== PC 39:3 ==

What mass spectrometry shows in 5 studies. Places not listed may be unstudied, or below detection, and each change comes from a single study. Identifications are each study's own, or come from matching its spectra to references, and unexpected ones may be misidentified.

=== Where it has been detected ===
* young adult (Caenorhabditis elegans) [1 study]
* blood plasma (Homo sapiens) [1 study]
* heart (Mus musculus) [1 study]
* liver (Mus musculus) [1 study]
* alveolar macrophages (Mus musculus) [1 study]